Title: Metabolites in thalli of the liverwort Asterella gracilis from biological soil crust

Asterella gracilis is a complex thalloid liverwort in the order Marchantiales. Thalli were collected from biological soil crust in the field in southern Sweden, cleaned of soil under a microscope, frozen and extracted in aqueous methanol for untargeted negative-mode LC-MS. Compound names were assigned automatically from fragment spectra.

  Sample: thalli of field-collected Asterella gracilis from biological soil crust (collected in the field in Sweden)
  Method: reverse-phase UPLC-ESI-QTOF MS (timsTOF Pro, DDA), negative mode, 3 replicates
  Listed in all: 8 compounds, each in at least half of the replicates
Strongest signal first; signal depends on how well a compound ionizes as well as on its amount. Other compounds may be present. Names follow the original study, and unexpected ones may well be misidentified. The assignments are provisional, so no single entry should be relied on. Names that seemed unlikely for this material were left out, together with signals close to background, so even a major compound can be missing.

  Isoplagiochin D
  Malic acid	seen in 2 of 3
  Glutamine
  Asparagine
  FA 18:1
  LPE 20:4
  Uridine	seen in 2 of 3
  LPE 18:0

The most intense signal is annotated as isoplagiochin D, a macrocyclic bisbibenzyl. Compounds of this class are characteristic of liverworts, though an automated annotation may not tell apart closely related isomers. Malic acid and the amide amino acids glutamine and asparagine are the other major signals.